Jasmonoylisoleucine

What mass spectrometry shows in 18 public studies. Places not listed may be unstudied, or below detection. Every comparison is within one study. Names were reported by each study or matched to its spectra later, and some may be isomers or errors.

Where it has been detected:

- leaf (Camellia sinensis) [2 studies]
- leaf (Nicotiana tabacum) [2 studies]
- whole plant (Arabidopsis thaliana) [1 study]
- leaf (Arabidopsis thaliana with Pseudomonas syringae) [1 study]
- pistil (Clematis) [1 study]
- root (Cucurbita pepo) [1 study]
- bud (Lycium barbarum) [1 study]
- root (Nicotiana tabacum) [1 study]
- leaf (Oryza sativa) [1 study]
- leaf (Polygonatum kingianum) [1 study]
- leaf (Solanum lycopersicum) [1 study]
- root tip (Solanum lycopersicum) [1 study]
- anther (Triticum aestivum with Fusarium graminearum) [1 study]
- bark (Ulmus parvifolia) [1 study]
- seed (Ulmus parvifolia) [1 study]
- cane (Vitis vinifera) [1 study]
- leaf (Zea mays) [1 study]

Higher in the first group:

- leaves of Populus deltoides 'Shalinyang' poplar trees | Asian longhorned beetle adult feeding (48 h) vs no beetles | 75-fold (n=3)
- leaves of Zea mays B73 seedlings | PEG-6000 osmotic stress (48 h) vs before treatment | 10-fold (n=3)
- leaves of 5-week-old Arabidopsis thaliana plants (Col-0 background) | P. syringae DC3000 vs mock (72 h), wild type Col-0 | 4.3-fold (n=4)
- leaves of 5-week-old Arabidopsis thaliana plants (Col-0 background) | P. syringae DC3000 vs mock (24 h), med16 mutant | 5.2-fold (n=4)
- leaves of 5-week-old Arabidopsis thaliana plants (Col-0 background) | P. syringae DC3000 vs mock (72 h), med16 mutant | 12-fold (n=4)
- leaves of 5-week-old Arabidopsis thaliana plants (Col-0 background) | P. syringae DC3000 vs mock (72 h), med18 mutant | 3.3-fold (n=4); this study has 8 more such comparisons
- roots of Cucurbita pepo cv. Xinhu 105 seedlings | hydrogen-rich water vs water (1 day) | 3-fold (n=3)

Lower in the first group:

- leaves of field-grown rice during grain filling | elevated temperature vs ambient, 15 days after flowering | 13-fold (n=6)
- leaves of field-grown rice during grain filling | 30 vs 15 days after flowering, ambient temperature | 6.2-fold (n=6)
- leaves of one-year-old Polygonatum kingianum seedlings | freezing at -6 °C for 3 h vs not frozen, without acclimation | 6.7-fold (n=3)
- roots of Nicotiana tabacum plants grown in rhizoboxes | chemical plus bio-organic fertilizer vs chemical fertilizer alone | 2.8-fold (n=3)
- roots of Nicotiana tabacum plants grown in rhizoboxes | chemical plus organic fertilizer vs chemical fertilizer alone | 2.1-fold (n=3)